**Ferulic acid O-hexoside**

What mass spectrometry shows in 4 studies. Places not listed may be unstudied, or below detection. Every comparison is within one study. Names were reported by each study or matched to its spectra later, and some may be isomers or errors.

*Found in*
fruit pith (Citrus reticulata) | 1 study
leaf (Nicotiana benthamiana) | 1 study
in vitro shoots (Populus nigra) | 1 study
flower (Salix songarica) | 1 study
leaf (Salix songarica) | 1 study